== Metabolites in late-gestation sow blood plasma (positive-mode reverse-phase LC-MS) ==

Landrace x Yorkshire sows were fed low- or high-fibre gestation diets, with or without 0.05% N-carbamylglutamate, from breeding to day 114. N-carbamylglutamate mimics N-acetylglutamate, the activator of the urea cycle's first enzyme, and is used in pig feeding to boost endogenous arginine synthesis. Plasma collected on day 114 was profiled by untargeted LC-MS in positive ion mode, and all diets are pooled here.

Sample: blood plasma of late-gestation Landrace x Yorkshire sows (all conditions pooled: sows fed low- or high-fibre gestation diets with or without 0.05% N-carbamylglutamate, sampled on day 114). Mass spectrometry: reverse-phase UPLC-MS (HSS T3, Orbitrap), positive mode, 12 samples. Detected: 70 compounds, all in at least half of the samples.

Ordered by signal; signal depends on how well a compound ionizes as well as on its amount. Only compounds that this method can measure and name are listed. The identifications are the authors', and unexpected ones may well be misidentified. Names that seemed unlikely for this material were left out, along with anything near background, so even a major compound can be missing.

- Phenylalanine
- LPC 16:0
- LPC 18:2
- LPC 18:1
- Valine
- LPC 20:4
- Carnitine
- Proline
- Methionine
- Phenylacetylglycine
- Arginine
- Alanine
- Pro-Leu
- Creatinine
- Lysine
- LPC 20:3
- LPC 22:5
- Hippuric acid
- Creatine
- LPC 16:1
- Deoxycarnitine
- Trimethylamine N-oxide
- Glutamine
- CAR 2:0
- Citrulline
- Histidine
- N6,N6,N6-Trimethyllysine
- CAR 3:0
- gamma-Glu-Leu
- Sarcosine
- LPC 22:4
- LPC O-16:1
- LPC 14:0
- LPC O-16:0
- PC 16:0_18:1
- LPC 20:2
- LPC 17:0
- Ornithine
- Pantothenic acid
- LPC 15:0
- Guanosine
- Kynurenine
- LPC 20:5
- 2-Hydroxyisocaproic acid
- Adenosine
- Sphingosine
- Indole-3-acetic acid
- CAR 18:1
- Palmitoylethanolamide
- Sphinganine
- CAR 4:0
- Cortisol
- CAR 16:0
- CAR 14:1
- CAR 18:2
- Val-Leu
- 3-Hydroxyisovalerylcarnitine
- Daidzein 4'-O-glucuronide
- N-Acetyltryptophan
- CAR 18:0
- Cer 18:1;O2/24:1
- CAR 10:0
- CAR 6:0
- CAR 16:1
- Leu-Trp
- Taurochenodeoxycholic acid
- Ile-Val
- Daidzein
- Pro-Val
- Pro-Hyp

Free amino acids and lysophosphatidylcholines dominate the top, with LPC 16:0, 18:2 and 18:1 among the strongest signals. A series of acylcarnitines from short to long chains is detected alongside free carnitine. Daidzein and its glucuronide most likely come from soy in the feed.